## Phenethyl acetate

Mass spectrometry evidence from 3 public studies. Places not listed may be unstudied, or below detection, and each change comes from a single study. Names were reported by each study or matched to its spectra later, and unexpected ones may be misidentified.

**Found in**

- cheese (Ovis aries with Penicillium roqueforti)  1 study
- wine (Vitis vinifera with Saccharomyces cerevisiae with Torulaspora delbrueckii with Lachancea thermotolerans with Pichia kluyveri with Metschnikowia pulcherrima with Starmerella bacillaris with Kazachstania aerobia)  1 study
- wine (Vitis vinifera with Saccharomyces cerevisiae)  1 study